**Metabolites in ER+ breast cancer bone-metastasis patient-derived xenografts in nude mice [1-326 of 652]**

Biopsies of spinal bone metastases from patients with oestrogen-receptor-positive breast cancer progressing on endocrine therapy were engrafted into female Swiss nude mice. The resulting untreated xenograft tumours were profiled by untargeted LC-MS/MS.

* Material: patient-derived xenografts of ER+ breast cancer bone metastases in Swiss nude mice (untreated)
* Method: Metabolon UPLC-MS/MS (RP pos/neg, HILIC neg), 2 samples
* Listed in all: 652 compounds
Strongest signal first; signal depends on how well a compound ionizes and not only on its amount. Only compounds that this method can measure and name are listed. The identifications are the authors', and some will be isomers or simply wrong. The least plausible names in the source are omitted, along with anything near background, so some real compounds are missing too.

1. Glutamic acid
2. Creatine
3. Proline
4. Glutamine
5. Leucine
6. Oleic acid or Vaccenic acid
7. Palmitic acid
8. Stearic acid
9. Isoleucine
10. Valine
11. Phosphocholine
12. Choline
13. Phenylalanine
14. Methionine
15. Alanine
16. Threonine
17. Lactic acid
18. Glycine
19. Carnitine
20. CAR 2:0
21. Arginine
22. Betaine
23. Linoleic acid
24. Lysine
25. PC 16:0_18:1
26. Nicotinamide
27. 5-Aminovaleric acid betaine
28. Taurine
29. Serine
30. PC 18:0_18:1
31. Aspartic acid
32. PC 16:0_18:2
33. Asparagine
34. Succinic acid
35. PC 16:0_20:4
36. Tryptophan
37. Tyrosine
38. Thioproline
39. PC 18:0_18:2 (tentative)
40. Pyroglutamic acid
41. Cer 18:1;O2/16:0
42. Docosahexaenoic acid
43. Cysteine
44. SM 34:1;O2
45. Pantothenic acid
46. PC 18:0_20:4
47. Glycerophosphocholine
48. AMP
49. Palmitoleic acid
50. Guanidoacetic acid
51. 4-Guanidinobutanoic acid
52. PC 16:0_16:1 (tentative)
53. Threonic acid
54. trans-4-Hydroxyproline
55. CAR 4:0
56. Uridine
57. Pipecolic acid
58. 3-Hydroxy-3-methylglutaric acid
59. PC 16:0_22:6
60. Urea
61. PE 18:0_20:4
62. Citric acid
63. FA 20:1
64. Citrulline
65. Hypoxanthine
66. PC 18:1_18:1
67. CAR 16:0
68. ADMA or SDMA
69. Cytidine
70. LPC 16:0
71. Xanthine
72. CAR 18:1
73. 4-(Methylamino)butanoic acid
74. CAR 18:0
75. Ascorbic acid
76. Ornithine
77. PE 18:0_18:1
78. SM 18:1;O2/24:1 or SM 18:2;O2/24:0 (tentative)
79. Creatinine
80. Deoxycarnitine
81. Hexose diphosphate
82. PS 18:0_18:1
83. FA 22:5
84. Hypotaurine
85. FA 22:4
86. Stachydrine
87. SM 18:0;O2/16:0 (tentative)
88. Erythronic acid (tentative)
89. Methyl phosphate
90. PE 18:1_18:1
91. Fumaric acid
92. PC 18:2_18:2
93. LPC 18:0
94. LPI 18:0
95. Myristic acid
96. FA 20:2
97. PC 16:0_16:0
98. Cholesterol
99. PE 16:0_18:1
100. PE 18:0_18:2 (tentative)
101. PS 18:0_18:2
102. CAR 3:0
103. FA 20:3
104. PE 18:1_20:4 (tentative)
105. N,N,N-Trimethyl-alanylproline betaine
106. Homostachydrine (tentative)
107. 3-Methylhistidine
108. Glutathione
109. Ethylmalonic acid
110. Histidine
111. PC 18:0_22:6
112. PE 16:0_20:4 (tentative)
113. PI 18:0_20:4
114. Heptadecanoic acid
115. PC 18:2_20:4 (tentative)
116. beta-Citrylglutamic acid
117. Glyceric acid
118. Mead acid
119. N6,N6,N6-Trimethyllysine
120. 2-Hydroxypalmitic acid
121. CAR 4:0;OH
122. Cystine
123. Trimethylamine N-oxide
124. MG 18:1
125. myo-Inositol
126. GMP
127. 4-Hydroxyphenyllactic acid
128. Arachidic acid
129. Histamine
130. Trigonelline
131. Glucose
132. SM 42:3;O2 (tentative)
133. PS 18:0_20:4
134. PE 18:1_18:2 (tentative)
135. HexCer 18:1;O2/16:0
136. LPE 18:0
137. Cysteine-glutathione disulfide
138. SM 33:1;O2 (tentative)
139. N,N-Dimethyl-Pro-Pro
140. Pentadecanoic acid
141. gamma-Glu-Gly
142. CAR 14:0
143. SM 18:1;O2/16:0;O (tentative)
144. PC 14:0_16:0
145. CMP
146. PE P-16:0/20:4 (tentative)
147. MG 18:2
148. LPC 18:1
149. Sphingosine
150. SM 18:2;O2/16:0 or SM 18:1;O2/16:1 (tentative)
151. N,N-Dimethylalanine
152. CAR 16:1 (tentative)
153. PC 18:1_22:6 (tentative)
154. Adenosine
155. Sulfate (tentative)
156. FA 17:1
157. PC 14:0_20:4 (tentative)
158. PC 16:0_18:0
159. MG 16:0
160. FA 22:1
161. Spermidine
162. Anserine
163. gamma-Glu-Glu
164. 1-Methylhistamine
165. Methionine sulfoxide
166. 5'-Methylthioadenosine
167. EPA
168. gamma-Glu-Gln
169. CAR 18:2 (tentative)
170. Cer 18:1;O2/16:0;OH
171. CAR 5:0
172. Cer 18:0;O2/16:0
173. N-Acetylmethionine
174. Ergothioneine
175. LPI 18:1
176. Dimethylglycine
177. PS 16:0_18:1
178. 2-Hydroxynervonic acid (tentative)
179. 3-Hydroxyisovalerylcarnitine
180. 1-Methylnicotinamide
181. Glutathione disulfide
182. FA 19:1
183. CAR 20:0 (tentative)
184. N6-Methyllysine
185. SM 18:1;O2/14:0 or SM 16:1;O2/16:0 (tentative)
186. Urocanic acid
187. SM 18:1;O2/22:0 (tentative)
188. PE P-18:0/20:4 (tentative)
189. beta-Alanine
190. Capric acid
191. LPE 18:1
192. LPI 20:4 (tentative)
193. Uracil
194. 3-Aminoisobutyric acid
195. LPE 16:0
196. Heme
197. SM 35:1;O2
198. LPE 18:0 (tentative)
199. PI 18:0_18:2
200. CAR 14:1 (tentative)
201. beta-Guanidinopropionic acid
202. N-Monomethylarginine
203. FA 18:3
204. SM 41:2;O2 (tentative)
205. N5-Acetylornithine
206. Pro-Hyp
207. Phytosphingosine
208. PI 18:0_18:1 (tentative)
209. Nonadecanoic acid
210. PE 16:0_22:6 (tentative)
211. Uric acid
212. CAR 20:1 (tentative)
213. Indoxyl sulfate
214. PG 16:0_18:1
215. alpha-Tocopherol
216. Phenol sulfate
217. SM 38:1;O2 (tentative)
218. SM 18:1;O2/24:0
219. CAR 17:0 (tentative)
220. Aconitic acid
221. 3-Ureidopropionic acid
222. Succinylcarnitine
223. Caprylic acid
224. Sarcosine
225. N-Acetylthreonine
226. CAR 20:4
227. N6,N6-Dimethyllysine [detected in 1 of 2]
228. LPG 18:1 (tentative)
229. Cer 42:3;O2 (tentative)
230. SM 18:1;O2/18:0
231. Spermine
232. PI 18:1_20:4 (tentative)
233. PI 16:0_20:4 (tentative)
234. 5-Aminopentanoic acid
235. FA 22:2
236. PE 18:0_22:6 (tentative)
237. 3-Hydroxybutyric acid
238. PI 16:0_18:1 (tentative)
239. N-Acetylserine
240. C-Glycosyltryptophan
241. LPI 16:0
242. CAR 12:0
243. FA 24:6
244. CAR 20:3 (tentative)
245. CAR 18:1;OH
246. Cer 18:1;O2/18:0 (tentative)
247. 6-Phosphogluconic acid
248. Benzoic acid
249. CAR 16:0;OH
250. Allantoin
251. Lauric acid
252. SM 18:1;O2/22:1 or SM 18:2;O2/22:0 or SM 16:1;O2/24:1 (tentative)
253. PE 18:1_22:6 (tentative)
254. Carnosine
255. Dimethyl sulfone
256. Maltose
257. SM 18:1;O2/23:0 (tentative)
258. CAR 6:0
259. Cer 18:2;O2/16:0 (tentative)
260. SM 36:0;O2 (tentative)
261. p-Cresol sulfate
262. 3-Hydroxyisobutyric acid
263. 1-Methyl-4-imidazoleacetic acid
264. CAR 15:0 (tentative)
265. LPC 16:0 (tentative)
266. Adenine
267. LPS 18:1
268. Methyl glucopyranoside
269. Pro-Gly
270. Cys-Gly
271. S-Adenosylhomocysteine
272. 2-Oxoglutaric acid
273. S-Adenosylmethionine
274. Dihydroxyacetone phosphate
275. Glucose 6-phosphate
276. CAR 20:2 (tentative)
277. Cer 32:1;O2 (tentative)
278. 2-Hydroxy-3-methylbutyric acid
279. LPI 18:2 (tentative)
280. PC P-16:0/18:1 (tentative)
281. 1,5-Anhydroglucitol
282. Thiamine
283. Cystathionine
284. UDP-glucuronic acid
285. LPC 18:2
286. PE P-16:0/18:1 (tentative)
287. Imidazolepropionic acid
288. Glucosamine 6-phosphate
289. UDP
290. CoA-glutathione (tentative)
291. Methylsuccinic acid
292. Imidazoleacetic acid
293. Galactosylhydroxylysine
294. LPG 18:2 (tentative)
295. PI 18:1_18:1
296. CAR 8:0
297. LPE P-16:0 (tentative)
298. Hippuric acid
299. Deoxycytidine
300. Malonic acid
301. SM 39:1;O2 (tentative)
302. PC P-16:0/16:0 (tentative)
303. CAR 10:0
304. 3-Phosphoglyceric acid
305. Sphinganine
306. Itaconic acid
307. gamma-Glu-Val
308. LPC 16:1 (tentative)
309. Glycerophosphoglycerol
310. PE P-18:0/18:1
311. gamma-Glu-Cys
312. MG 20:4
313. N6-Carboxymethyllysine
314. Orotic acid
315. PE 18:2_18:2 (tentative)
316. SM 38:0;O2 (tentative)
317. Maltotriose
318. CAR 22:6 (tentative)
319. Gulonic acid (tentative)
320. GDP
321. NAD+
322. N-Acetylglucosaminylasparagine
323. Acetylglycine
324. Putrescine
325. 1-Methyladenosine
326. CAR 22:0 (tentative)

Glutamate and creatine lead the list, followed by proline, glutamine, branched-chain amino acids and long-chain fatty acids. The xenograft tumours contain mouse stroma and blood.